# PC 35:1

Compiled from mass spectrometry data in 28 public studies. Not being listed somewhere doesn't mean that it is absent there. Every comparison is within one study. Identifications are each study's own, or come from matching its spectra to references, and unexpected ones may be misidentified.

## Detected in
• blood plasma (Homo sapiens) | 5 studies
• liver (Mus musculus) | 3 studies
• heart (Mus musculus) | 2 studies
• wing (Bombyx mori) | 1 study
• young adult (Caenorhabditis elegans) | 1 study
• peripheral blood mononuclear cells (Homo sapiens) | 1 study
• Huh7 cells (Homo sapiens) | 1 study
• skeletal muscle (Homo sapiens) | 1 study
• colorectal tumor (Homo sapiens) | 1 study
• neuroblastoma PDX-derived organoid cells (Homo sapiens) | 1 study
• urine (Homo sapiens) | 1 study
• breast milk (Homo sapiens) | 1 study
• esophageal squamous cell carcinoma cells (Homo sapiens) | 1 study
• blood serum (Homo sapiens) | 1 study
• gastrocnemius muscle (Mus musculus) | 1 study
• blood plasma (Mus musculus) | 1 study
• hepatocytes (Mus musculus) | 1 study
• brown adipose tissue (Mus musculus) | 1 study
• alveolar macrophages (Mus musculus) | 1 study
• berry (Vitis vinifera) | 1 study

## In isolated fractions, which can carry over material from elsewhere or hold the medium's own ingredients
• retina, photoreceptor outer segments (Danio rerio) | 1 study